## Metabolites identified in mouse liver by positive-mode reverse-phase LC-MS

This page covers the livers of adult male C57BL/6J mice kept on an AIN-76A diet supplemented with 0, 300, 600 or 1,200 mg/kg ε-polylysine, an antimicrobial lysine polymer produced by Streptomyces and used to preserve food. Tissue extracts were analysed by untargeted reverse-phase liquid chromatography–mass spectrometry in positive ion mode. The names listed were identified across all diet groups together.

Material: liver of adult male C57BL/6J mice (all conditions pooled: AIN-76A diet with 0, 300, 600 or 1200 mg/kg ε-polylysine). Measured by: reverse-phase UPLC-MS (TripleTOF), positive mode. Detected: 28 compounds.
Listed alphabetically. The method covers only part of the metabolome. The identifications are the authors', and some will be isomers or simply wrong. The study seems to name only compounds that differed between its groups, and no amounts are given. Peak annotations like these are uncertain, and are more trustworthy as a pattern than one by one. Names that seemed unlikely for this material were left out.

CAR 3:0
Glutarylcarnitine
Glutathione disulfide
Glycerophosphocholine
LPC 14:0
LPC 16:0
LPC 18:1
LPC 18:3
LPC 20:3
LPC 22:4
LPC 22:5
LPC 22:6
LPE 16:0
LPE 16:1
LPE 18:0
LPE 18:1
LPE 18:2
LPE 20:4
LPE 22:4
LPE 22:6
LPE P-18:0
LPI 18:2
LPI 20:4
Methylmalonylcarnitine
myo-Inositol
N-Acetylneuraminic acid
PI 18:0_20:4
Sphingosine

Lysophospholipids dominate the list, including lysophosphatidylcholines, lysophosphatidylethanolamines (one of them a plasmalogen form) and lysophosphatidylinositols, with glycerophosphocholine among their breakdown products. Short-chain acylcarnitines such as propionylcarnitine, glutarylcarnitine and methylmalonylcarnitine reflect mitochondrial handling of amino-acid and fatty-acid catabolites. Glutathione disulfide, the oxidized form of the main hepatic antioxidant, was also identified, though its level can rise from oxidation during sample handling.